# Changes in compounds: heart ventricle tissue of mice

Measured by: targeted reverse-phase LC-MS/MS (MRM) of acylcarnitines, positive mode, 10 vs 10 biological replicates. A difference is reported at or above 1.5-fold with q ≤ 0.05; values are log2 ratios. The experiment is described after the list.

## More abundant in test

| Metabolite | Log2 ratio |
| --- | --- |
| CAR 8:1 | +6.0 |
| CAR 18:2 | +3.7 |
| CAR 18:1 | +2.6 |
| CAR 14:2 | +2.4 |
| CAR 12:0 | +2.4 |
| CAR 18:2;OH | +2.4 |
| CAR 16:1 | +2.3 |
| Adipoylcarnitine | +2.2 |
| CAR 8:0;DC | +1.9 |
| CAR 14:0 | +1.9 |
| CAR 16:0 | +1.8 |
| CAR 20:2 | +1.7 |
| CAR 14:1 | +1.6 |
| CAR 12:1 | +1.3 |
| CAR 18:0 | +1.2 |
| Hydroxyoctadecenoylcarnitine | +1.1 |
| CAR 10:0 | +1.1 |
| CAR 8:0 | +1.1 |
| CAR 5:0 | +0.9 |
| CAR 6:0 | +0.8 |
| CAR 20:1 | +0.7 |
| CAR 16:0;OH | +0.7 |

What differed: high-fat diet vs chow, wild type at 4 months. This comparison sets wild-type mice fed a high-fat diet against wild-type mice on standard chow, with hearts sampled at four months of age. Acylcarnitines were measured in ventricle tissue by targeted LC-MS/MS. These esters carry fatty acids into mitochondria for beta-oxidation, so they rise when the heart receives more fatty acid than it fully oxidizes.

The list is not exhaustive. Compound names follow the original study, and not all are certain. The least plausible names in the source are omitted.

Nearly the whole panel rises on the high-fat diet. The largest increases are in octenoylcarnitine and in long-chain unsaturated species such as CAR 18:2, CAR 18:1 and CAR 14:2. The pattern fits a heavier load of dietary long-chain fatty acid entering cardiac mitochondria.